# Hex2Cer 42:2;O2

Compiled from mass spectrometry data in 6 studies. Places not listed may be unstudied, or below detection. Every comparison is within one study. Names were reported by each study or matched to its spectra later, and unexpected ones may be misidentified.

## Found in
* blood serum (Homo sapiens)  2 studies
* lung (Canis lupus familiaris)  1 study
* lung (Canis lupus familiaris with Toxocara canis)  1 study
* skeletal muscle (Homo sapiens)  1 study
* heart left ventricle (Homo sapiens)  1 study
* skeletal muscle satellite cells (Ovis aries)  1 study